Metabolites measured in human blood plasma from people with oral cancer and healthy controls

Plasma from people newly diagnosed with oral cancer and from age- and sex-matched healthy controls was profiled by liquid chromatography–mass spectrometry, and a targeted panel was then measured. Acylcarnitines are acyl groups, mostly from fatty acids, bound to carnitine. They are formed by carnitine acyltransferases; long-chain ones, made by carnitine palmitoyltransferase 1, carry fatty acids into mitochondria for β-oxidation. Acylcarnitines leak into the blood. This list names the compounds reported across all samples together.

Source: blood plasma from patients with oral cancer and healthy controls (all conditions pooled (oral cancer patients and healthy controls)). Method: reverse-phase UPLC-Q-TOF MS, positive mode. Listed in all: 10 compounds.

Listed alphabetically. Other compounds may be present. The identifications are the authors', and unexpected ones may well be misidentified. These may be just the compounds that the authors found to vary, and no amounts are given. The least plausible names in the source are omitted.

CAR 10:0; CAR 2:0; CAR 5:0; CAR 6:0; CAR 8:0; Glutamic acid; Glycerophosphocholine; Hypoxanthine; Proline; Taurine.

Five of the ten compounds are acylcarnitines, ranging from acetylcarnitine (CAR 2:0) through the medium-chain hexanoyl-, octanoyl- and decanoylcarnitine. The rest are amino acids and related compounds (glutamic acid, proline, taurine), the choline metabolite glycerophosphocholine and the purine breakdown product hypoxanthine. Hypoxanthine and glutamate in plasma are sensitive to how long blood stands before processing, so their levels depend partly on handling.